Brain metabolites of C57BL/6 mice exposed to manganese or vehicle, at postnatal days 21 and 56

Mice received about 15 mg of manganese per kg per day as MnCl2, or a vehicle, from postnatal day 1. Dosing was by pipette into the mouth until weaning and through drinking water afterwards, modelling human exposure to manganese in well water. A mid-brain segment including the basal ganglia was sampled at day 21 or day 56 for untargeted metabolomics. Excess brain manganese causes motor deficits, and the study examined the kynurenine branch of tryptophan breakdown as a possible mechanism.

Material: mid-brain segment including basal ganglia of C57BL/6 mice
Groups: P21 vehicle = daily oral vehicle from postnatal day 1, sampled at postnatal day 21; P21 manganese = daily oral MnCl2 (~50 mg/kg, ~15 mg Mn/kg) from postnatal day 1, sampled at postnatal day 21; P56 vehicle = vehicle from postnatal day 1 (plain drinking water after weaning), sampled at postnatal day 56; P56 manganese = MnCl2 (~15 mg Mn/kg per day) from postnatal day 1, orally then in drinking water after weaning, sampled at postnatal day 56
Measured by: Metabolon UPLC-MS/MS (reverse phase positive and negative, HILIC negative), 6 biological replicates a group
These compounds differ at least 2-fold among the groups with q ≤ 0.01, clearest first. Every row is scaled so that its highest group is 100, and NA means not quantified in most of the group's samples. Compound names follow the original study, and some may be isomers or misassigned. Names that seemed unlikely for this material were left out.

Hypotaurine [P21 vehicle = 53, P21 manganese = 100, P56 vehicle = 12, P56 manganese = 14]
PC 14:0_20:4 (tentative) [P21 vehicle = 49, P21 manganese = 100, P56 vehicle = 17, P56 manganese = 18]
2-Hydroxybutyric acid or 2-Hydroxyisobutyric acid [P21 vehicle = 21, P21 manganese = 100, P56 vehicle = 8, P56 manganese = 12]
Dimethylglycine [P21 vehicle = 58, P21 manganese = 100, P56 vehicle = 14, P56 manganese = 12]
N-Acetylputrescine [P21 vehicle = 41, P21 manganese = 100, P56 vehicle = 15, P56 manganese = 16]
PC P-18:0/18:2 (tentative) [P21 vehicle = 12, P21 manganese = 15, P56 vehicle = 100, P56 manganese = 98]
PC O-16:0/18:2 (tentative) [P21 vehicle = 82, P21 manganese = 100, P56 vehicle = 23, P56 manganese = 23]
Putrescine [P21 vehicle = 38, P21 manganese = 100, P56 vehicle = 15, P56 manganese = 16]
PC 14:0_16:0 [P21 vehicle = 72, P21 manganese = 100, P56 vehicle = 27, P56 manganese = 27]
Homocitrulline [P21 vehicle = 75, P21 manganese = 100, P56 vehicle = 18, P56 manganese = 22]
3-Methylhistidine [P21 vehicle = 18, P21 manganese = 100, P56 vehicle = 10, P56 manganese = 10]
Pi-Methylimidazoleacetic acid [P21 vehicle = 25, P21 manganese = 100, P56 vehicle = 15, P56 manganese = 16]
CAR 5:0;DC [P21 vehicle = 36, P21 manganese = 7, P56 vehicle = 100, P56 manganese = 100]
Galactosylglycerol [P21 vehicle = 100, P21 manganese = 79, P56 vehicle = 30, P56 manganese = 25]
PC 16:0_18:3 (tentative) [P21 vehicle = 71, P21 manganese = 100, P56 vehicle = 30, P56 manganese = 29]
PC 16:1_18:2 (tentative) [P21 vehicle = 69, P21 manganese = 100, P56 vehicle = 27, P56 manganese = 27]
LPC 14:0 (tentative) [P21 vehicle = 73, P21 manganese = 100, P56 vehicle = 28, P56 manganese = 27]
Arachidoyl ethanolamide (tentative) [P21 vehicle = 30, P21 manganese = 19, P56 vehicle = 100, P56 manganese = 91]
LPC 14:0 [P21 vehicle = 66, P21 manganese = 100, P56 vehicle = 30, P56 manganese = 34]
Cystathionine [P21 vehicle = 53, P21 manganese = 100, P56 vehicle = 23, P56 manganese = 23]
PC 18:2_20:4 (tentative) [P21 vehicle = 72, P21 manganese = 100, P56 vehicle = 32, P56 manganese = 36]
FAD [P21 vehicle = 83, P21 manganese = 16, P56 vehicle = 100, P56 manganese = 96]
1-Methyl-5-imidazolelactic acid [P21 vehicle = 27, P21 manganese = 100, P56 vehicle = 21, P56 manganese = 18]
HexCer 18:1;O2/23:1 or HexCer 17:1;O2/24:1 (tentative) [P21 vehicle = 41, P21 manganese = 23, P56 vehicle = 97, P56 manganese = 100]
N6-Carboxymethyllysine [P21 vehicle = 40, P21 manganese = 26, P56 vehicle = 100, P56 manganese = 99]
S1P [P21 vehicle = 30, P21 manganese = 21, P56 vehicle = 91, P56 manganese = 100]
2-Hydroxyglutaric acid [P21 vehicle = 61, P21 manganese = 30, P56 vehicle = 100, P56 manganese = 94]
CAR 4:0;OH [P21 vehicle = 23, P21 manganese = 100, P56 vehicle = 15, P56 manganese = 18]
3-Hydroxyadipic acid [P21 vehicle = 45, P21 manganese = 100, P56 vehicle = 25, P56 manganese = 23]
PC 15:0_18:2 (tentative) [P21 vehicle = 75, P21 manganese = 100, P56 vehicle = 29, P56 manganese = 31]
FMN [P21 vehicle = 31, P21 manganese = 100, P56 vehicle = 30, P56 manganese = 30]
Desmosterol [P21 vehicle = 61, P21 manganese = 100, P56 vehicle = 29, P56 manganese = 33]
beta-Citrylglutamic acid [P21 vehicle = 59, P21 manganese = 100, P56 vehicle = 30, P56 manganese = 29]
Lanthionine [P21 vehicle = 43, P21 manganese = 100, P56 vehicle = 26, P56 manganese = 30]
PC P-18:0/18:1 [P21 vehicle = 46, P21 manganese = 40, P56 vehicle = 96, P56 manganese = 100]
Hydroxytrimethyllysine (tentative) [P21 vehicle = 83, P21 manganese = 100, P56 vehicle = 42, P56 manganese = 46]
MG 18:1 [P21 vehicle = 18, P21 manganese = 18, P56 vehicle = 95, P56 manganese = 100]
PE P-18:1/18:1 (tentative) [P21 vehicle = 51, P21 manganese = 43, P56 vehicle = 100, P56 manganese = 98]
MG 20:3 (tentative) [P21 vehicle = 15, P21 manganese = 13, P56 vehicle = 100, P56 manganese = 91]
IMP [P21 vehicle = 58, P21 manganese = 100, P56 vehicle = 24, P56 manganese = 14]
gamma-Tocopherol or beta-Tocopherol [P21 vehicle = 61, P21 manganese = 100, P56 vehicle = 36, P56 manganese = 55]
PC P-16:0/18:1 (tentative) [P21 vehicle = 55, P21 manganese = 47, P56 vehicle = 98, P56 manganese = 100]
Trigonelline [P21 vehicle = 100, P21 manganese = 13, P56 vehicle = 58, P56 manganese = 57]
Kynurenine [P21 vehicle = 46, P21 manganese = 100, P56 vehicle = 24, P56 manganese = 15]
SM 18:1;O2/14:0 or SM 16:1;O2/16:0 (tentative) [P21 vehicle = 72, P21 manganese = 100, P56 vehicle = 46, P56 manganese = 44]
HexCer 18:0;O2/18:0 (tentative) [P21 vehicle = 100, P21 manganese = 83, P56 vehicle = 30, P56 manganese = 35]
Allantoin [P21 vehicle = 66, P21 manganese = 100, P56 vehicle = 42, P56 manganese = 38]
Ophthalmic acid [P21 vehicle = 59, P21 manganese = 100, P56 vehicle = 37, P56 manganese = 19]
PI 16:0_18:1 (tentative) [P21 vehicle = 50, P21 manganese = 34, P56 vehicle = 100, P56 manganese = 97]
Imidazolepropionic acid [P21 vehicle = 100, P21 manganese = 67, P56 vehicle = 25, P56 manganese = 33]
Palmitoylethanolamide [P21 vehicle = 24, P21 manganese = 17, P56 vehicle = 74, P56 manganese = 100]
1-Methylhistamine [P21 vehicle = 100, P21 manganese = 81, P56 vehicle = 42, P56 manganese = 33]
HexCer 18:1;O2/24:1;OH (tentative) [P21 vehicle = 60, P21 manganese = 35, P56 vehicle = 100, P56 manganese = 96]
PC O-18:0/18:2 (tentative) [P21 vehicle = 86, P21 manganese = 100, P56 vehicle = 42, P56 manganese = 39]
PE 18:0_20:3 (tentative) [P21 vehicle = 97, P21 manganese = 100, P56 vehicle = 43, P56 manganese = 48]
Indolelactic acid [P21 vehicle = 36, P21 manganese = 100, P56 vehicle = 35, P56 manganese = 23]
CAR 6:0;OH [P21 vehicle = 70, P21 manganese = 100, P56 vehicle = 28, P56 manganese = 33]
SHexCer 18:1;O2/24:1 [P21 vehicle = 51, P21 manganese = 40, P56 vehicle = 89, P56 manganese = 100]
SM 41:2;O2 (tentative) [P21 vehicle = 61, P21 manganese = 42, P56 vehicle = 99, P56 manganese = 100]
4-Guanidinobutanoic acid [P21 vehicle = 100, P21 manganese = 69, P56 vehicle = 46, P56 manganese = 46]
Adenosine [P21 vehicle = 33, P21 manganese = 21, P56 vehicle = 100, P56 manganese = 53]
SM 18:0;O2/16:0 (tentative) [P21 vehicle = 68, P21 manganese = 100, P56 vehicle = 43, P56 manganese = 39]
UDP-N-acetylglucosamine or UDP-N-acetylgalactosamine [P21 vehicle = 76, P21 manganese = 100, P56 vehicle = 50, P56 manganese = 44]
N1-Acetylspermidine or N8-Acetylspermidine [P21 vehicle = 66, P21 manganese = 100, P56 vehicle = 37, P56 manganese = 34]
PC 16:0_20:5 (tentative) [P21 vehicle = 79, P21 manganese = 100, P56 vehicle = 43, P56 manganese = 45]
5-Hydroxylysine [P21 vehicle = 100, P21 manganese = 96, P56 vehicle = 41, P56 manganese = 48]
3-Hydroxybutyric acid [P21 vehicle = 17, P21 manganese = 100, P56 vehicle = 18, P56 manganese = 20]
CAR 22:5 (tentative) [P21 vehicle = 60, P21 manganese = 100, P56 vehicle = 37, P56 manganese = 34]
Pipecolic acid [P21 vehicle = 100, P21 manganese = 44, P56 vehicle = 37, P56 manganese = 39]
PC 18:2_18:2 [P21 vehicle = 80, P21 manganese = 100, P56 vehicle = 41, P56 manganese = 41]
Saccharopine [P21 vehicle = 100, P21 manganese = 21, P56 vehicle = 64, P56 manganese = 55]
4-Pyridoxic acid [P21 vehicle = 31, P21 manganese = 30, P56 vehicle = 74, P56 manganese = 100]
Stearoyl ethanolamide [P21 vehicle = 58, P21 manganese = 47, P56 vehicle = 91, P56 manganese = 100]
N-Acetyl-2-aminoadipic acid [P21 vehicle = 77, P21 manganese = 33, P56 vehicle = 100, P56 manganese = 82]
1-Methylhistidine [P21 vehicle = 40, P21 manganese = 100, P56 vehicle = 31, P56 manganese = 28]
Adenine [P21 vehicle = 61, P21 manganese = 47, P56 vehicle = 97, P56 manganese = 100]
Adenosine 2'-phosphate [P21 vehicle = 27, P21 manganese = 100, P56 vehicle = 28, P56 manganese = 21]
Indole-3-acetic acid [P21 vehicle = 54, P21 manganese = 100, P56 vehicle = 34, P56 manganese = 29]
Dephospho-CoA [P21 vehicle = 100, P21 manganese = 16, P56 vehicle = 64, P56 manganese = 53]
Cystine [P21 vehicle = 20, P21 manganese = 11, P56 vehicle = 45, P56 manganese = 100]
UMP [P21 vehicle = 77, P21 manganese = 100, P56 vehicle = 45, P56 manganese = 39]
Docosahexaenoyl ethanolamide [P21 vehicle = 61, P21 manganese = 44, P56 vehicle = 91, P56 manganese = 100]
2,3-Dihydroxybutyric acid [P21 vehicle = 33, P21 manganese = 100, P56 vehicle = 35, P56 manganese = 36]
UDP-glucuronic acid [P21 vehicle = 99, P21 manganese = 100, P56 vehicle = 49, P56 manganese = 35]
FA 16:2 [P21 vehicle = 70, P21 manganese = 100, P56 vehicle = 33, P56 manganese = 38]
Ethylmalonic acid [P21 vehicle = 51, P21 manganese = 100, P56 vehicle = 41, P56 manganese = 44]
LPC P-18:1 (tentative) [P21 vehicle = 47, P21 manganese = 43, P56 vehicle = 100, P56 manganese = 87]
Cysteinylglycine disulfide (tentative) [P21 vehicle = 14, P21 manganese = 100, P56 vehicle = 56, P56 manganese = 94]
Pro-Pro [P21 vehicle = 71, P21 manganese = 100, P56 vehicle = 47, P56 manganese = 41]
CAR 4:0 [P21 vehicle = 74, P21 manganese = 100, P56 vehicle = 36, P56 manganese = 36]
Lauric acid [P21 vehicle = 60, P21 manganese = 100, P56 vehicle = 24, P56 manganese = 24]
Formiminoglutamic acid [P21 vehicle = 33, P21 manganese = 100, P56 vehicle = 30, P56 manganese = 25]
DG 16:0_20:4 (tentative) [P21 vehicle = 69, P21 manganese = 50, P56 vehicle = 100, P56 manganese = 89]
2,4-Dihydroxybutanoic acid [P21 vehicle = 100, P21 manganese = 79, P56 vehicle = 34, P56 manganese = 64]
N-Lactoyl-phenylalanine [P21 vehicle = 45, P21 manganese = 100, P56 vehicle = 39, P56 manganese = 41]
N1-Methyl-4-pyridone-3-carboxamide [P21 vehicle = 77, P21 manganese = 25, P56 vehicle = 86, P56 manganese = 100]
Hexose diphosphate [P21 vehicle = 29, P21 manganese = 63, P56 vehicle = 95, P56 manganese = 100]
Pro-Gly [P21 vehicle = 69, P21 manganese = 100, P56 vehicle = 42, P56 manganese = 54]
GMP [P21 vehicle = 74, P21 manganese = 100, P56 vehicle = 46, P56 manganese = 37]
Cer 18:0;O2/18:0 (tentative) [P21 vehicle = 100, P21 manganese = 76, P56 vehicle = 29, P56 manganese = 30]
N-Oleoyl serine [P21 vehicle = 34, P21 manganese = 28, P56 vehicle = 100, P56 manganese = 100]
Palmitoylcholine [P21 vehicle = 66, P21 manganese = 34, P56 vehicle = 97, P56 manganese = 100]
Acetylglycine [P21 vehicle = 36, P21 manganese = 100, P56 vehicle = 29, P56 manganese = 31]
N-Acetylhistidine [P21 vehicle = 72, P21 manganese = 100, P56 vehicle = 29, P56 manganese = 38]
2-Hydroxyadipic acid [P21 vehicle = 75, P21 manganese = 32, P56 vehicle = 100, P56 manganese = 66]
trans-4-Hydroxyproline [P21 vehicle = 100, P21 manganese = 70, P56 vehicle = 43, P56 manganese = 44]
3-Hydroxyhexanoic acid [P21 vehicle = 51, P21 manganese = 100, P56 vehicle = 37, P56 manganese = 25]
N-Myristoyltaurine (tentative) [P21 vehicle = 49, P21 manganese = 100, P56 vehicle = 38, P56 manganese = 43]
3-Hydroxyisobutyric acid [P21 vehicle = 45, P21 manganese = 100, P56 vehicle = 37, P56 manganese = 34]
FA 14:2 (tentative) [P21 vehicle = 80, P21 manganese = 100, P56 vehicle = 34, P56 manganese = 36]
Trimethylamine N-oxide [P21 vehicle = 33, P21 manganese = 33, P56 vehicle = 100, P56 manganese = 56]
Ergothioneine [P21 vehicle = 43, P21 manganese = 57, P56 vehicle = 77, P56 manganese = 100]
gamma-Glu-Thr [P21 vehicle = 46, P21 manganese = 100, P56 vehicle = 71, P56 manganese = 74]
N-Palmitoyl serine [P21 vehicle = 35, P21 manganese = 35, P56 vehicle = 100, P56 manganese = 98]
N-Acetylphenylalanine [P21 vehicle = 34, P21 manganese = 100, P56 vehicle = 35, P56 manganese = 38]
PC O-16:0/18:0 (tentative) [P21 vehicle = 100, P21 manganese = 93, P56 vehicle = 46, P56 manganese = 46]
Sphinganine [P21 vehicle = 100, P21 manganese = 54, P56 vehicle = 44, P56 manganese = 47]
6-Phosphogluconic acid [P21 vehicle = 28, P21 manganese = 80, P56 vehicle = 100, P56 manganese = 83]
Oleoyl ethanolamide [P21 vehicle = 39, P21 manganese = 30, P56 vehicle = 86, P56 manganese = 100]
Stachydrine [P21 vehicle = 100, P21 manganese = 25, P56 vehicle = 43, P56 manganese = 43]
PE 16:0_18:0 (tentative) [P21 vehicle = 100, P21 manganese = 82, P56 vehicle = 40, P56 manganese = 39]
Cysteinesulfinic acid [P21 vehicle = 36, P21 manganese = 79, P56 vehicle = 79, P56 manganese = 100]
SM 18:0;O2/22:0 (tentative) [P21 vehicle = 100, P21 manganese = 63, P56 vehicle = 43, P56 manganese = 45]
Nonadecanoic acid [P21 vehicle = 38, P21 manganese = 33, P56 vehicle = 100, P56 manganese = 94]
2-Aminoadipic acid [P21 vehicle = 93, P21 manganese = 37, P56 vehicle = 100, P56 manganese = 81]
4-(Methylamino)butanoic acid [P21 vehicle = 73, P21 manganese = 25, P56 vehicle = 100, P56 manganese = 99]
6-Oxopiperidine-2-carboxylic acid [P21 vehicle = 53, P21 manganese = 39, P56 vehicle = 100, P56 manganese = 76]
Homostachydrine (tentative) [P21 vehicle = 100, P21 manganese = 27, P56 vehicle = 50, P56 manganese = 56]
N-Acetyltyrosine [P21 vehicle = 55, P21 manganese = 100, P56 vehicle = 41, P56 manganese = 46]
Cer 38:1;O2 (tentative) [P21 vehicle = 100, P21 manganese = 83, P56 vehicle = 44, P56 manganese = 45]
Fructoselysine [P21 vehicle = 100, P21 manganese = 59, P56 vehicle = 44, P56 manganese = 44]
CAR 10:0 [P21 vehicle = 100, P21 manganese = 61, P56 vehicle = 30, P56 manganese = 29]
Dimethylmalonic acid [P21 vehicle = 47, P21 manganese = 100, P56 vehicle = 67, P56 manganese = 57]
Betaine aldehyde [P21 vehicle = 37, P21 manganese = 39, P56 vehicle = 69, P56 manganese = 100]
N-Acetyl-beta-alanine [P21 vehicle = 42, P21 manganese = 100, P56 vehicle = 36, P56 manganese = 56]
LPE 20:1 (tentative) [P21 vehicle = 35, P21 manganese = 42, P56 vehicle = 100, P56 manganese = 85]
GDP [P21 vehicle = 35, P21 manganese = 64, P56 vehicle = 100, P56 manganese = 87]
Guanidinoethyl sulfonate [P21 vehicle = 100, P21 manganese = 81, P56 vehicle = 44, P56 manganese = 35]
Urea [P21 vehicle = 46, P21 manganese = 68, P56 vehicle = 89, P56 manganese = 100]
CAR 10:0;OH [P21 vehicle = 65, P21 manganese = 100, P56 vehicle = 42, P56 manganese = 42]
CAR 12:1 [P21 vehicle = 100, P21 manganese = 57, P56 vehicle = 67, P56 manganese = 44]
FA 19:1 [P21 vehicle = 39, P21 manganese = 38, P56 vehicle = 96, P56 manganese = 100]
Cer 18:1;O2/16:0 [P21 vehicle = 100, P21 manganese = 97, P56 vehicle = 51, P56 manganese = 46]
Cysteine-glutathione disulfide [P21 vehicle = 41, P21 manganese = 77, P56 vehicle = 84, P56 manganese = 100]
1-Pyrroline-5-carboxylic acid [P21 vehicle = 69, P21 manganese = 46, P56 vehicle = 84, P56 manganese = 100]
Uric acid [P21 vehicle = 48, P21 manganese = 90, P56 vehicle = 94, P56 manganese = 100]
gamma-Glu-Phe [P21 vehicle = 46, P21 manganese = 78, P56 vehicle = 84, P56 manganese = 100]
Butyric acid or Isobutyric acid [P21 vehicle = 41, P21 manganese = 51, P56 vehicle = 47, P56 manganese = 100]
Oxindolylalanine [P21 vehicle = 40, P21 manganese = 100, P56 vehicle = 39, P56 manganese = 51]
N6-Methyllysine [P21 vehicle = 100, P21 manganese = 46, P56 vehicle = 57, P56 manganese = 49]
Pyridoxal 5'-phosphate [P21 vehicle = 47, P21 manganese = 74, P56 vehicle = 100, P56 manganese = 87]
12-HETE [P21 vehicle = 43, P21 manganese = 100, P56 vehicle = 60, P56 manganese = 80]
Tiglylcarnitine [P21 vehicle = 59, P21 manganese = 100, P56 vehicle = 42, P56 manganese = 45]
Glutaric acid [P21 vehicle = 93, P21 manganese = 50, P56 vehicle = 100, P56 manganese = 88]
SM 39:1;O2 (tentative) [P21 vehicle = 84, P21 manganese = 47, P56 vehicle = 100, P56 manganese = 90]

Several compounds, including hypotaurine, putrescine, kynurenine and 3-hydroxybutyrate, are highest in manganese-exposed pups at day 21, and this difference fades by day 56. Plasmalogen lipids such as PC P-18:0/18:2 are much higher in both day-56 groups, consistent with continuing myelination. The groups are not matched for sex: the day-21 vehicle group has four males and two females, the day-21 manganese group three of each, the day-56 vehicle group two males and four females, and the day-56 manganese group four males and two females.